== Polar metabolites and lipids in mouse brain, HILIC positive ion mode ==

Mice that received no etomidate served as controls in a study of graded etomidate exposure. Their brain tissue, with the cerebellum and olfactory bulbs removed, was extracted and profiled by untargeted hydrophilic-interaction LC-MS in positive ion mode.

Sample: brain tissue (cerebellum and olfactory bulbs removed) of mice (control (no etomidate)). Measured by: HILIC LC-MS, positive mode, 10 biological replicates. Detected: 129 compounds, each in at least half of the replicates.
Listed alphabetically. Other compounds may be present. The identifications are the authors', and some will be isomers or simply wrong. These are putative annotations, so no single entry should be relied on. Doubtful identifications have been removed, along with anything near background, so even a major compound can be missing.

- 1-Methylguanosine
- 1-Methylhistamine
- 1-Methylhistidine
- 1-Methylnicotinamide
- 3-Methoxytyramine
- 3-Methylhistidine
- 4-Guanidinobutanoic acid
- Acetylcholine
- Adenosine
- ADMA
- ADP-ribose
- AMP
- Anserine
- Arginine
- Argininosuccinic acid
- Aspartic acid
- Betaine
- CAR 10:0
- CAR 10:1
- CAR 12:0
- CAR 12:1
- CAR 14:0
- CAR 14:1
- CAR 14:2
- CAR 16:0
- CAR 16:1
- CAR 18:1
- CAR 18:2
- CAR 20:4
- CAR 2:0
- CAR 3:0
- CAR 4:0
- CAR 5:0
- CAR 5:0;OH
- CAR 6:0
- CAR 8:0
- Carnitine
- CDP-choline
- CDP-ethanolamine
- Choline
- Citrulline
- CMP
- CMP-N-acetylneuraminic acid
- Creatine
- Creatinine
- Cystathionine
- Cytidine
- FMN
- Fructose 6-phosphate
- GABA
- GDP
- Glutarylcarnitine
- Glutathione
- Glycerol 2-phosphate
- Glycerophosphocholine
- Glycerophosphoethanolamine
- Glycine
- GMP
- Guanine
- Guanosine
- Histamine
- Homocarnosine
- Hypoxanthine
- Inosine
- Leu-Ile
- Leucine
- LPC 14:0
- LPC 16:0
- LPC 16:1
- LPC 18:0
- LPC 18:1
- LPC 18:2
- LPC 20:4
- LPC 22:6
- LPC O-16:0
- LPC O-18:1
- LPC P-16:0
- LPC P-18:1
- LPE 20:4
- LPE 22:4
- LPE P-16:0
- LPI 18:0
- LPI 20:4
- LPS 18:0
- LPS 18:1
- LPS 22:6
- Lysine
- Methionine
- Methylimidazoleacetic acid
- N-Acetylarginine
- N-Acetylhistidine
- N6,N6,N6-Trimethyllysine
- NMN
- Ornithine
- PC 16:0_16:0
- PC 16:0_18:1
- PC 18:0_18:1
- PC 18:1_18:1
- PC O-16:0/18:1
- PE 16:0_20:4
- PE 18:0_18:2
- PE O-18:1_20:4
- Phe-Ala
- Phe-Ile
- Phe-Val
- Phenylalanine
- Phosphocholine
- Phosphoethanolamine
- Pipecolic acid
- Pro-Leu
- Pro-Val
- Proline
- Riboflavin
- S-Adenosylhomocysteine
- SM 18:1;O2/18:1
- SM 18:1;O2/20:0
- SM 34:1;O2
- Sphinganine
- Sphingosine
- Thiamine
- Thiamine pyrophosphate
- Threonine
- Tryptophan
- Tyrosine
- UDP
- UMP
- Uridine
- Val-Ala
- Valine

Neurotransmitters and related compounds were detected, among them acetylcholine, GABA, histamine and 3-methoxytyramine, along with the brain dipeptide homocarnosine. A broad series of acylcarnitines, lysophospholipids and sphingomyelins was also found.